**Protein abundance in the proximal part of Arabidopsis thaliana rosette leaf 7 (1 to 301 of 12368)**

This is the basal portion of the blade of rosette leaf 7, next to the petiole but excluding it, taken from 22-day-old Arabidopsis thaliana Col-0 plants before bolting. The plants were grown under continuous light at 22 °C. Material was pooled from several plants and analysed by label-free mass spectrometry.

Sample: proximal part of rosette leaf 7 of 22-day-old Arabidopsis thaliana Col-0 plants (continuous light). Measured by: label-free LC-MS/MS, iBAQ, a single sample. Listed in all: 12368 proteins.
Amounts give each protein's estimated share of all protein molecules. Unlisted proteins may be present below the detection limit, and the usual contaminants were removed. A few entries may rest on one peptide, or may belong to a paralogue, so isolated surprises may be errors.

1. rbcL Ribulose bisphosphate carboxylase large chain — 28000 ppm
2. RBCS-2B Ribulose bisphosphate carboxylase small subunit 2B, chloroplastic — 19000 ppm
3. RCA Ribulose bisphosphate carboxylase/oxygenase activase, chloroplastic — 13000 ppm
4. atpB ATP synthase subunit beta, chloroplastic — 11000 ppm
5. psbB Photosystem II CP47 reaction center protein — 10000 ppm
6. psbA Photosystem II protein D1 — 8700 ppm
7. GLP1 Germin-like protein subfamily 3 member 1 — 8400 ppm
8. psbC Photosystem II CP43 reaction center protein — 7600 ppm
9. LHCB5 Chlorophyll a-b binding protein CP26, chloroplastic — 6800 ppm
10. psbD Photosystem II D2 protein — 6800 ppm
11. BCA2 Beta carbonic anhydrase 2, chloroplastic — 6700 ppm
12. LHCA3 Photosystem I chlorophyll a/b-binding protein 3-1, chloroplastic — 5800 ppm
13. psaC Photosystem I iron-sulfur center — 5500 ppm
14. RBCS-1A Ribulose bisphosphate carboxylase small subunit 1A, chloroplastic — 5200 ppm
15. PGK1 Phosphoglycerate kinase 1, chloroplastic — 5000 ppm
16. GLO1 Glycolate oxidase 1 — 5000 ppm
17. atpA ATP synthase subunit alpha, chloroplastic — 4800 ppm
18. psaB Photosystem I P700 chlorophyll a apoprotein A2 — 4800 ppm
19. PSBO1 Oxygen-evolving enhancer protein 1-1, chloroplastic — 4800 ppm
20. TKL-1 Transketolase-1, chloroplastic — 4600 ppm
21. At1g32060 Phosphoribulokinase, chloroplastic — 4600 ppm
22. psbE Cytochrome b559 subunit alpha — 4500 ppm
23. petA Cytochrome f — 4500 ppm
24. PSBP1 Oxygen-evolving enhancer protein 2-1, chloroplastic — 4400 ppm
25. GDCST Aminomethyltransferase, mitochondrial — 4300 ppm
26. FBA2 Fructose-bisphosphate aldolase 2, chloroplastic — 4300 ppm
27. VHA-c3 — 4300 ppm
28. psaD1 Photosystem I reaction center subunit II-1, chloroplastic — 4200 ppm
29. TIP1-2 Aquaporin TIP1-2 — 4100 ppm
30. GAPC1 Glyceraldehyde-3-phosphate dehydrogenase GAPC1, cytosolic — 4000 ppm
31. TGG1 Myrosinase 1 — 3700 ppm
32. DRT112 Plastocyanin major isoform, chloroplastic — 3600 ppm
33. GAPB Glyceraldehyde-3-phosphate dehydrogenase GAPB, chloroplastic — 3600 ppm
34. RBCS-1B Ribulose bisphosphate carboxylase small subunit 1B, chloroplastic — 3500 ppm
35. GAPA1 Glyceraldehyde-3-phosphate dehydrogenase GAPA1, chloroplastic — 3500 ppm
36. GGAT1 Glutamate--glyoxylate aminotransferase 1 — 3500 ppm
37. LHCB1.1 — 3400 ppm
38. TIP1-1 Aquaporin TIP1-1 — 3300 ppm
39. psaA Photosystem I P700 chlorophyll a apoprotein A1 — 3200 ppm
40. psbF Cytochrome b559 subunit beta — 3200 ppm
41. GLN2 Glutamine synthetase, chloroplastic/mitochondrial — 3100 ppm
42. MS1 5-methyltetrahydropteroyltriglutamate--homocysteine methyltransferase 1 — 3100 ppm
43. CAT2 Catalase-2 — 3100 ppm
44. TGG2 Myrosinase 2 — 3000 ppm
45. ESM1 GDSL esterase/lipase ESM1 — 3000 ppm
46. SHM1 Serine hydroxymethyltransferase 1, mitochondrial — 3000 ppm
47. CSP41B Chloroplast stem-loop binding protein of 41 kDa b, chloroplastic — 3000 ppm
48. A1 — 2900 ppm
49. PSAF Photosystem I reaction center subunit III, chloroplastic — 2800 ppm
50. GER3 Germin-like protein subfamily 3 member 3 — 2700 ppm
51. GSTF9 Glutathione S-transferase F9 — 2700 ppm
52. CYP20-3 Peptidyl-prolyl cis-trans isomerase CYP20-3, chloroplastic — 2700 ppm
53. AGT1 Serine--glyoxylate aminotransferase — 2600 ppm
54. LFNR1 Ferredoxin--NADP reductase, leaf isozyme 1, chloroplastic — 2600 ppm
55. At3g55800 Sedoheptulose-1,7-bisphosphatase, chloroplastic — 2600 ppm
56. RPS8A Small ribosomal subunit protein eS8z — 2500 ppm
57. GLDP1 Glycine dehydrogenase (decarboxylating) 1, mitochondrial — 2500 ppm
58. LHCB4.2 Chlorophyll a-b binding protein CP29.2, chloroplastic — 2500 ppm
59. LHCB6 — 2500 ppm
60. RPS17B Small ribosomal subunit protein eS17y — 2400 ppm
61. TUBB3 — 2400 ppm
62. TUFA Elongation factor Tu, chloroplastic — 2400 ppm
63. MDH1 Malate dehydrogenase 1, cytoplasmic — 2300 ppm
64. At5g02160 (thale cress) hypothetical protein — 2300 ppm
65. PSBQ1 Oxygen-evolving enhancer protein 3-1, chloroplastic — 2300 ppm
66. At1g53240 Malate dehydrogenase 1, mitochondrial — 2300 ppm
67. LOX2 Lipoxygenase 2, chloroplastic — 2300 ppm
68. APX1 L-ascorbate peroxidase 1, cytosolic — 2300 ppm
69. BAS1 2-Cys peroxiredoxin BAS1, chloroplastic — 2200 ppm
70. ATPC1 ATP synthase gamma chain 1, chloroplastic — 2200 ppm
71. LHCB3 Chlorophyll a-b binding protein 3, chloroplastic — 2100 ppm
72. At5g08690 ATP synthase subunit beta-2, mitochondrial — 2100 ppm
73. CPN60A1 Chaperonin 60 subunit alpha 1, chloroplastic — 2000 ppm
74. atpF ATP synthase subunit b, chloroplastic — 2000 ppm
75. PSAL Photosystem I reaction center subunit XI, chloroplastic — 2000 ppm
76. At3g15360 Thioredoxin M4, chloroplastic — 2000 ppm
77. RPL8C Large ribosomal subunit protein uL2x — 2000 ppm
78. TUBA4 — 1900 ppm
79. ENO2 Bifunctional enolase 2/transcriptional activator — 1900 ppm
80. At4g23670 Bet v I/Major latex protein domain-containing protein — 1900 ppm
81. RPL30C Large ribosomal subunit protein eL30x — 1900 ppm
82. AAC1 ADP,ATP carrier protein 1, mitochondrial — 1900 ppm
83. petC Cytochrome b6-f complex iron-sulfur subunit, chloroplastic — 1800 ppm
84. RPL15A Large ribosomal subunit protein eL15z — 1800 ppm
85. SAHH1 Adenosylhomocysteinase 1 — 1800 ppm
86. PGLP1A — 1800 ppm
87. RPL9B Large ribosomal subunit protein uL6z/uL6y — 1800 ppm
88. RPS24B Small ribosomal subunit protein eS24y — 1800 ppm
89. ACT7 Actin-7 — 1800 ppm
90. RPS20A Small ribosomal subunit protein uS10z/uS10x — 1800 ppm
91. ATPD ATP synthase subunit delta, chloroplastic — 1800 ppm
92. atpE ATP synthase epsilon chain, chloroplastic — 1800 ppm
93. CPN20 20 kDa chaperonin, chloroplastic — 1800 ppm
94. CYP19-1 Peptidyl-prolyl cis-trans isomerase CYP19-1 — 1700 ppm
95. At2g07698 ATP synthase subunit alpha, mitochondrial — 1700 ppm
96. At3g62290 AT3G62290 protein — 1700 ppm
97. CICDH Cytosolic isocitrate dehydrogenase [NADP] — 1700 ppm
98. GDH3 Glycine cleavage system H protein 3, mitochondrial — 1700 ppm
99. CFBP1 Fructose-1,6-bisphosphatase 1, chloroplastic — 1700 ppm
100. PSBS Photosystem II 22 kDa protein, chloroplastic — 1700 ppm
101. CAT3 Catalase-3 — 1700 ppm
102. CP31A 31 kDa ribonucleoprotein, chloroplastic — 1600 ppm
103. BCA1 Beta carbonic anhydrase 1, chloroplastic — 1600 ppm
104. GSTF2 Glutathione S-transferase F2 — 1600 ppm
105. TIM Triosephosphate isomerase, chloroplastic — 1600 ppm
106. VDAC1 Mitochondrial outer membrane protein porin 1 — 1600 ppm
107. CLPC1 Chaperone protein ClpC1, chloroplastic — 1600 ppm
108. PSAH1 Photosystem I reaction center subunit VI-1, chloroplastic — 1600 ppm
109. HPR Glycerate dehydrogenase HPR, peroxisomal — 1600 ppm
110. psbH Photosystem II reaction center protein H — 1600 ppm
111. ADK1 Adenosine kinase 1 — 1500 ppm
112. CYP18-4 Peptidyl-prolyl cis-trans isomerase CYP18-4 — 1500 ppm
113. HSP70-1 Heat shock 70 kDa protein 1 — 1500 ppm
114. EIF4A1 Eukaryotic initiation factor 4A-1 — 1500 ppm
115. RPS6B Small ribosomal subunit protein eS6y — 1500 ppm
116. NIT1 Nitrilase 1 — 1500 ppm
117. PTAC16 Protein PLASTID TRANSCRIPTIONALLY ACTIVE 16, chloroplastic — 1500 ppm
118. CSP41A Chloroplast stem-loop binding protein of 41 kDa a, chloroplastic — 1500 ppm
119. PSAE1 Photosystem I reaction center subunit IV A, chloroplastic — 1500 ppm
120. VHA-B1 V-type proton ATPase subunit B1 — 1500 ppm
121. RPL11B Large ribosomal subunit protein uL5y/uL5x/uL5w — 1500 ppm
122. CAS Calcium sensing receptor, chloroplastic — 1500 ppm
123. CTIMC Triosephosphate isomerase, cytosolic — 1400 ppm
124. METK3 S-adenosylmethionine synthase 3 — 1400 ppm
125. rps11 Small ribosomal subunit protein uS11c — 1400 ppm
126. petD Cytochrome b6-f complex subunit 4 — 1400 ppm
127. RPS13B Small ribosomal subunit protein uS15y — 1400 ppm
128. LOS1 Elongation factor 2 — 1400 ppm
129. RPL26A Large ribosomal subunit protein uL24z — 1400 ppm
130. TCTP1 Translationally-controlled tumor protein 1 — 1400 ppm
131. RPL14B Large ribosomal subunit protein eL14y — 1400 ppm
132. PMDH2 Malate dehydrogenase 2, peroxisomal — 1400 ppm
133. GLU1 Ferredoxin-dependent glutamate synthase 1, chloroplastic/mitochondrial — 1400 ppm
134. CPN60B1 Chaperonin 60 subunit beta 1, chloroplastic — 1400 ppm
135. petB Cytochrome b6 — 1400 ppm
136. At1g29670 GDSL esterase/lipase At1g29670 — 1300 ppm
137. ACT2 Actin-2 — 1300 ppm
138. RPL23AB Large ribosomal subunit protein uL23y — 1300 ppm
139. RPS4B Small ribosomal subunit protein eS4y — 1300 ppm
140. PRXIIE Peroxiredoxin-2E, chloroplastic — 1300 ppm
141. RPL18C Large ribosomal subunit protein eL18x — 1300 ppm
142. PSBQ2 Oxygen-evolving enhancer protein 3-2, chloroplastic — 1300 ppm
143. CCH Copper transport protein CCH — 1300 ppm
144. RPS11A Small ribosomal subunit protein uS17z — 1300 ppm
145. rpl16 Large ribosomal subunit protein uL16c — 1300 ppm
146. RPL5A Large ribosomal subunit protein uL18z — 1200 ppm
147. rps4 Small ribosomal subunit protein uS4c — 1200 ppm
148. RPL23A Large ribosomal subunit protein uL14x/uL14z/uL14y — 1200 ppm
149. TRX3 Thioredoxin H3 — 1200 ppm
150. PRXIIB Peroxiredoxin-2B — 1200 ppm
151. At1g07660 Histone H4 — 1200 ppm
152. GSTU20 Glutathione S-transferase U20 — 1200 ppm
153. At1g30230 Elongation factor 1-delta 1 — 1200 ppm
154. PIP1-2 Aquaporin PIP1-2 — 1200 ppm
155. At1g75040 Pathogenesis-related protein 5 — 1200 ppm
156. OEP161 Outer envelope pore protein 16-1, chloroplastic — 1200 ppm
157. LPD1 Dihydrolipoyl dehydrogenase 1, mitochondrial — 1200 ppm
158. PSAN Photosystem I reaction center subunit N, chloroplastic — 1200 ppm
159. FTSH2 ATP-dependent zinc metalloprotease FTSH 2, chloroplastic — 1200 ppm
160. HSP70-6 Heat shock 70 kDa protein 6, chloroplastic — 1200 ppm
161. RPL3A Large ribosomal subunit protein uL3c — 1200 ppm
162. At4g32260 ATPase b'-subunit — 1200 ppm
163. RPL9 Large ribosomal subunit protein bL9c — 1200 ppm
164. FSD1 Superoxide dismutase [Fe] 1, chloroplastic — 1200 ppm
165. rps3 Small ribosomal subunit protein uS3c — 1100 ppm
166. rpl2-A Large ribosomal subunit protein uL2cz/uL2cy — 1100 ppm
167. RPP3B Large ribosomal subunit protein P3y — 1100 ppm
168. LHCA1 Chlorophyll a-b binding protein 6, chloroplastic — 1100 ppm
169. RPS5A Small ribosomal subunit protein uS7z — 1100 ppm
170. RPSaA Small ribosomal subunit protein uS2z — 1100 ppm
171. THI1 Thiamine thiazole synthase, chloroplastic — 1100 ppm
172. ENODL2 Early nodulin-like protein 2 — 1100 ppm
173. RPL5 Large ribosomal subunit protein uL5c — 1100 ppm
174. At5g19510 Elongation factor 1-beta 2 — 1100 ppm
175. CHLP Geranylgeranyl diphosphate reductase, chloroplastic — 1100 ppm
176. At1g54780 UPF0603 protein At1g54780, chloroplastic — 1100 ppm
177. TRXM2 Thioredoxin M2, chloroplastic — 1100 ppm
178. FLA8 Fasciclin-like arabinogalactan protein 8 — 1100 ppm
179. RPL18AB Large ribosomal subunit protein eL20y — 1100 ppm
180. At1g52740 Probable histone H2A variant 3 — 1100 ppm
181. TPT Triose phosphate/phosphate translocator TPT, chloroplastic — 1000 ppm
182. RUB1 Ubiquitin-NEDD8-like protein RUB1 — 1000 ppm
183. LHCB4.1 Chlorophyll a-b binding protein CP29.1, chloroplastic — 1000 ppm
184. GSA2 Glutamate-1-semialdehyde 2,1-aminomutase 2, chloroplastic — 1000 ppm
185. METK4 S-adenosylmethionine synthase 4 — 1000 ppm
186. VHA-A V-type proton ATPase catalytic subunit A — 1000 ppm
187. RPL4D Large ribosomal subunit protein uL4y — 1000 ppm
188. OASB Cysteine synthase, chloroplastic/chromoplastic — 1000 ppm
189. RPS9B Small ribosomal subunit protein uS4z — 1000 ppm
190. LHCA4 Chlorophyll a-b binding protein 4, chloroplastic — 990 ppm
191. RPS28A Small ribosomal subunit protein eS28z/eS28y — 990 ppm
192. RPL30B Large ribosomal subunit protein eL30y — 990 ppm
193. TL29 Thylakoid lumenal 29 kDa protein, chloroplastic — 990 ppm
194. CPEFG Elongation factor G, chloroplastic — 990 ppm
195. GLO2 Glycolate oxidase 2 — 980 ppm
196. RPL27B Large ribosomal subunit protein eL27y — 980 ppm
197. RPE Ribulose-5-phosphate-3-epimerase, chloroplastic — 970 ppm
198. RPL6B Large ribosomal subunit protein eL6y — 970 ppm
199. FTSH1 ATP-dependent zinc metalloprotease FTSH 1, chloroplastic — 960 ppm
200. RPL1 Large ribosomal subunit protein uL1c — 960 ppm
201. RPI3 Probable ribose-5-phosphate isomerase 3, chloroplastic — 960 ppm
202. RPS3B Small ribosomal subunit protein uS3y — 960 ppm
203. PORB Protochlorophyllide reductase B, chloroplastic — 940 ppm
204. RPP2A Large ribosomal subunit protein P2z — 940 ppm
205. VHA-E1 V-type proton ATPase subunit E1 — 940 ppm
206. HSP90-2 Heat shock protein 90-2 — 930 ppm
207. ARP1 Large ribosomal subunit protein uL3z — 930 ppm
208. RPL28A Large ribosomal subunit protein eL28z — 920 ppm
209. CYP74A Allene oxide synthase, chloroplastic — 920 ppm
210. FBA1 Fructose-bisphosphate aldolase 1, chloroplastic — 920 ppm
211. RPL10C Large ribosomal subunit protein uL16x — 920 ppm
212. RPL12C Large ribosomal subunit protein bL12cx — 920 ppm
213. At3g63540 Thylakoid lumenal 19 kDa protein, chloroplastic — 920 ppm
214. At2g21530 At2g21530 — 920 ppm
215. ADH2 Alcohol dehydrogenase class-3 — 910 ppm
216. At2g45180 At2g45180 — 910 ppm
217. RPL6 Large ribosomal subunit protein uL6c — 910 ppm
218. GSTF6 Glutathione S-transferase F6 — 900 ppm
219. ELF5A-2 Eukaryotic translation initiation factor 5A-2 — 880 ppm
220. PGK3 Phosphoglycerate kinase 3, cytosolic — 880 ppm
221. At3g47520 Malate dehydrogenase, chloroplastic — 870 ppm
222. LFNR2 Ferredoxin--NADP reductase, leaf isozyme 2, chloroplastic — 870 ppm
223. PSBO2 Oxygen-evolving enhancer protein 1-2, chloroplastic — 870 ppm
224. BIP2 Heat shock 70 kDa protein BIP2 — 860 ppm
225. ACR11 ACT domain-containing protein ACR11 — 860 ppm
226. VDAC3 Mitochondrial outer membrane protein porin 3 — 850 ppm
227. rpl14 Large ribosomal subunit protein uL14c — 850 ppm
228. LLP Lectin-like protein — 840 ppm
229. NDK1 Nucleoside diphosphate kinase 1 — 840 ppm
230. LHCB2.2 Chlorophyll a-b binding protein 2.2, chloroplastic — 830 ppm
231. CYFBP Fructose-1,6-bisphosphatase, cytosolic — 830 ppm
232. PRF2 Profilin-2 — 820 ppm
233. PCAP1 Plasma membrane-associated cation-binding protein 1 — 820 ppm
234. MTHFR1 Methylenetetrahydrofolate reductase (NADH) 1 — 820 ppm
235. OASA1 Cysteine synthase 1 — 810 ppm
236. RPS1 Small ribosomal subunit protein bS1c — 800 ppm
237. RPS27AB Ubiquitin-ribosomal protein eS31y fusion protein — 800 ppm
238. RPL11 Large ribosomal subunit protein uL11c — 800 ppm
239. RPL27AB Large ribosomal subunit protein uL15y — 790 ppm
240. CP29B RNA-binding protein CP29B, chloroplastic — 790 ppm
241. At1g71500 Uncharacterized protein At1g71500 — 780 ppm
242. HEMC Porphobilinogen deaminase, chloroplastic — 780 ppm
243. AED3 Aspartyl protease AED3 — 780 ppm
244. At3g02730 Thioredoxin F1, chloroplastic — 780 ppm
245. ASP5 Aspartate aminotransferase, chloroplastic — 770 ppm
246. DHAR1 Glutathione S-transferase DHAR1, mitochondrial — 770 ppm
247. At3g47070 Uncharacterized protein At3g47070 — 770 ppm
248. LTP1 Non-specific lipid-transfer protein 1 — 770 ppm
249. At5g06290 2-Cys peroxiredoxin BAS1-like, chloroplastic — 760 ppm
250. GSTU5 Glutathione S-transferase U5 — 760 ppm
251. RPS26B Small ribosomal subunit protein eS26z — 760 ppm
252. RPL12B Large ribosomal subunit protein uL11y — 760 ppm
253. MPT3 Mitochondrial phosphate carrier protein 3, mitochondrial — 760 ppm
254. MSD1 Superoxide dismutase [Mn] 1, mitochondrial — 760 ppm
255. RPL37AC Large ribosomal subunit protein eL43y — 750 ppm
256. FBA8 Fructose-bisphosphate aldolase 8, cytosolic — 750 ppm
257. At3g58610 Ketol-acid reductoisomerase, chloroplastic — 750 ppm
258. RPL7AB Large ribosomal subunit protein eL8y — 750 ppm
259. RPL15 Large ribosomal subunit protein uL15c — 750 ppm
260. RPL13B Large ribosomal subunit protein eL13z — 750 ppm
261. PPA6 Soluble inorganic pyrophosphatase 6, chloroplastic — 740 ppm
262. At2g37660 Uncharacterized protein At2g37660, chloroplastic — 740 ppm
263. GRXC2 Glutaredoxin-C2 — 740 ppm
264. BG2 Glucan endo-1,3-beta-glucosidase, acidic isoform — 730 ppm
265. VDAC2 Mitochondrial outer membrane protein porin 2 — 730 ppm
266. RPL21A Large ribosomal subunit protein eL21z/eL21y — 730 ppm
267. At1g57720 Probable elongation factor 1-gamma 2 — 730 ppm
268. RPS11C Small ribosomal subunit protein uS17x — 720 ppm
269. NIR1 Ferredoxin--nitrite reductase, chloroplastic — 720 ppm
270. EXPA6 Expansin-A6 — 720 ppm
271. AT1G51400 — 710 ppm
272. CHLM Magnesium protoporphyrin IX methyltransferase, chloroplastic — 710 ppm
273. RPS2C Small ribosomal subunit protein uS5x — 710 ppm
274. At2g10940 At2g10940/F15K19.1 — 710 ppm
275. XTH4 Xyloglucan endotransglucosylase/hydrolase protein 4 — 710 ppm
276. AOR NADPH-dependent alkenal/one oxidoreductase, chloroplastic — 700 ppm
277. At1g09310 T31J12.3 protein — 700 ppm
278. At1g49750 At1g49750 — 700 ppm
279. DTC Mitochondrial dicarboxylate/tricarboxylate transporter DTC — 700 ppm
280. CBBY CBBY-like protein — 690 ppm
281. At1g78830 EP1-like glycoprotein 2 — 690 ppm
282. STR16 Thiosulfate sulfurtransferase 16, chloroplastic — 690 ppm
283. PAP6 Plastid-lipid-associated protein 6, chloroplastic — 680 ppm
284. At1g03680 Thioredoxin M1, chloroplastic — 680 ppm
285. RBG7 Glycine-rich RNA-binding protein 7 — 680 ppm
286. PRF1 Profilin-1 — 680 ppm
287. CYP18-3 Peptidyl-prolyl cis-trans isomerase CYP18-3 — 680 ppm
288. PSRP2 Small ribosomal subunit protein cS22 — 680 ppm
289. STR4 Rhodanese-like domain-containing protein 4, chloroplastic — 670 ppm
290. GSTF8 Glutathione S-transferase F8, chloroplastic — 670 ppm
291. PRXQ Peroxiredoxin Q, chloroplastic — 670 ppm
292. MDAR1 Monodehydroascorbate reductase 1, peroxisomal — 660 ppm
293. RPS17 Small ribosomal subunit protein uS17c — 660 ppm
294. GSTU19 Glutathione S-transferase U19 — 660 ppm
295. GAPA2 Glyceraldehyde-3-phosphate dehydrogenase GAPA2, chloroplastic — 660 ppm
296. FOLD2 Bifunctional protein FolD 2 — 660 ppm
297. XTH7 Probable xyloglucan endotransglucosylase/hydrolase protein 7 — 660 ppm
298. ALDH11A3 NADP-dependent glyceraldehyde-3-phosphate dehydrogenase — 660 ppm
299. AHA1 ATPase 1, plasma membrane-type — 650 ppm
300. PPC2 Phosphoenolpyruvate carboxylase 2 — 650 ppm
301. CPX1 Coproporphyrinogen-III oxidase 1, chloroplastic — 640 ppm

The list is dominated by photosynthesis: Rubisco, photosystem I and II subunits, light-harvesting proteins and Calvin cycle enzymes. Germin-like protein GLP1 ranks high, as do catalase CAT2 and the photorespiratory enzymes GLO1, GGAT1 and GDCST.